**Metabolites and lipids of sham-operated adult male mouse heart (positive ion mode)**

Whole hearts were collected from adult male mice after a sham thoracotomy, in which the chest was opened without tying the coronary artery. These hearts are the controls for a mouse model of myocardial infarction. Tissue extracts were analysed by reverse-phase LC-MS/MS in positive ion mode, which favours amino acids, choline lipids, acylcarnitines and other basic metabolites.

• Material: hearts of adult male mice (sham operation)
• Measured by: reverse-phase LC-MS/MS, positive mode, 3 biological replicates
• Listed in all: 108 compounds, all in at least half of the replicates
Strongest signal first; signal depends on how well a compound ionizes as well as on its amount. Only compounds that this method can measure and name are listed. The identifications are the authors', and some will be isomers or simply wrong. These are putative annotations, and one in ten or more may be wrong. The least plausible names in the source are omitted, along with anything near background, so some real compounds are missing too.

1. LPC 20:4
2. Nicotinamide
3. Creatine
4. Phenylalanine
5. Adenosine
6. Leucine
7. Lysine
8. Pyroglutamic acid
9. N1-Methyl-4-pyridone-3-carboxamide
10. myo-Inositol
11. Pipecolic acid
12. LPC 20:3
13. Tyrosine
14. Alanine
15. Glycerophosphocholine
16. Betaine
17. Valine
18. Glutathione disulfide
19. Histidine
20. S-Adenosylmethionine
21. trans-4-Hydroxyproline
22. Arginine
23. Taurine
24. Isoleucine
25. LPC O-16:1
26. Aspartic acid
27. Methionine
28. LPC 16:1
29. 5'-Methylthioadenosine
30. Gly-Phe
31. CAR 14:0
32. Cytidine
33. N-Acetylasparagine
34. Acetylcholine
35. Thiamine monophosphate
36. Cysteine
37. Gly-Gln
38. Stachydrine
39. Gly-Lys
40. Uracil
41. Guanine
42. 4-Guanidinobutanoic acid
43. Pro-Hyp
44. S-Adenosylhomocysteine
45. CMP
46. LPC O-18:1
47. CAR 4:0
48. Gly-Leu
49. Riboflavin
50. CDP-choline
51. Gly-Ile
52. Creatinine
53. Carnosine
54. Serine
55. Thiamine
56. Ornithine
57. N6,N6,N6-Trimethyllysine
58. N6-Acetyllysine
59. CAR 5:0
60. Dimethylarginine
61. Pyridoxal
62. Arg-Leu
63. Asp-Ile
64. 2-Aminoadipic acid
65. Anserine
66. cAMP
67. Orotic acid
68. Leu-Ala
69. 1-Methylhistidine
70. Palmitoylethanolamide
71. Saccharopine
72. SDMA
73. 3-Methylhistidine
74. 2-Aminobutyric acid
75. LPC 20:5
76. N-Acetylhistidine
77. Glu-Leu
78. Glu-Glu
79. Ala-Pro
80. Glu-His
81. N-Acetylputrescine
82. Ile-Glu
83. Phosphocreatine
84. Ile-Ser
85. CAR 8:0
86. N-Acetylglucosamine
87. N-Acetylarginine
88. Ala-Lys
89. Ile-Gln
90. CAR 5:0;DC
91. LPC O-18:0
92. Cys-Gly
93. 1-Methyladenosine
94. dAMP
95. His-Pro
96. Ile-Leu
97. Asp-Arg
98. Ala-Gln
99. NMN
100. Ile-Ile
101. N2,N2-Dimethylguanosine
102. Ala-Phe
103. Hypotaurine
104. Glu-Ser
105. 5-Hydroxylysine
106. Pyridoxamine
107. Kynurenic acid
108. Ile-Met

Creatine, nicotinamide and the arachidonoyl lysophosphatidylcholine LPC 20:4 lead the list, followed by free amino acids such as phenylalanine, leucine and lysine. Short- and medium-chain acylcarnitines, which link to fatty acid oxidation in heart muscle, are detected at lower levels.